**Root metabolite levels in peanut (Arachis hypogaea cv. Luhua 14) under no salt, NaCl stress and recovery**

Hydroponic peanut seedlings were kept in standard Hoagland's solution, exposed to NaCl for 4 days, or exposed to NaCl for 4 days and then returned to salt-free solution for 3 days. Roots were profiled by GC-MS after methoximation and silylation. The recovery treatment mimics the sudden relief from soil salinity that follows heavy rain.

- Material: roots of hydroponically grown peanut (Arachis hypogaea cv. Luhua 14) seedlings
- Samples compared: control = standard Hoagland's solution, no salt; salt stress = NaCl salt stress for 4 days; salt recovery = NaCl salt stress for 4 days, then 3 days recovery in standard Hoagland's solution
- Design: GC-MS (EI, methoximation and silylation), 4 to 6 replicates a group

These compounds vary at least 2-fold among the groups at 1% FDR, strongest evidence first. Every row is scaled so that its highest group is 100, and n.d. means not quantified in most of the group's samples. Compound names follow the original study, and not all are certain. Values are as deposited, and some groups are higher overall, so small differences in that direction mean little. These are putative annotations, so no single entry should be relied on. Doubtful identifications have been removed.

Proline: control = 5, salt stress = 100, salt recovery = 75; Asparagine: control = 3, salt stress = 100, salt recovery = 59; Trehalose: control = 13, salt stress = 100, salt recovery = 92; Glycerol 1-phosphate: control = 18, salt stress = 63, salt recovery = 100; Serine: control = 15, salt stress = 100, salt recovery = 58; Malic acid: control = 100, salt stress = 69, salt recovery = 20; Leucine: control = 25, salt stress = 55, salt recovery = 100; Allantoic acid: control = 22, salt stress = 40, salt recovery = 100; Methionine: control = 23, salt stress = 57, salt recovery = 100; Citric acid: control = 32, salt stress = 100, salt recovery = 40; Phosphate: control = 100, salt stress = 38, salt recovery = 36; Phenylalanine: control = 37, salt stress = 100, salt recovery = 50; Ornithine: control = 51, salt stress = 42, salt recovery = 100; Lactic acid: control = 100, salt stress = 46, salt recovery = 47.

Proline, asparagine, trehalose and serine peak in salt-stressed roots, and proline stays at three quarters of its peak after recovery; proline and trehalose are classic compatible solutes and asparagine a nitrogen store in stressed plants. Malic acid, lactic acid and inorganic phosphate are highest in unstressed roots, while glycerol 1-phosphate, allantoic acid, leucine and methionine peak after recovery. Replicates are repeat measurements of fewer biological samples (three per condition, each run twice).